Aged mouse gastrocnemius muscle metabolites after CM-NTU-Ce nanoparticle therapy versus PBS (HILIC, positive ion mode)

Aged mice were treated either with CM-NTU-Ce or with PBS vehicle, and their gastrocnemius muscles were profiled by untargeted LC-MS. CM-NTU-Ce is a nanoparticle made of plant thylakoid membranes and cerium oxide, coated with membranes from C2C12 myoblasts. The thylakoids are meant to supply ATP and NADPH, and the ceria buffers reactive oxygen species. The study asks whether restoring energy and redox balance improves regeneration in aged muscle.

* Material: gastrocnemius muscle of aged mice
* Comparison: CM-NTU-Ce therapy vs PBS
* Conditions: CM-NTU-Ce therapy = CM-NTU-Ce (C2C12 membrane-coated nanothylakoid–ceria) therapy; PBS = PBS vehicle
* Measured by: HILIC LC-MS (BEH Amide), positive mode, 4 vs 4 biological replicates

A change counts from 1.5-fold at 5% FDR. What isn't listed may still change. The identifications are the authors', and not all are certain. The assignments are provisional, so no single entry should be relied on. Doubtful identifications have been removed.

Of 119 compounds compared, 1 was higher and none lower in “CM-NTU-Ce therapy” than in “PBS”.

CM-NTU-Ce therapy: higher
HexCer 18:1;O2/16:0: 4.3×, 4/4 agree.

A hexosylceramide with a 16:0 acyl chain is higher in treated muscle, by about 4.3-fold. The particles carry mammalian cell membranes, which contain glycosphingolipids, so part of this signal could come from the administered material rather than from the host's own metabolism.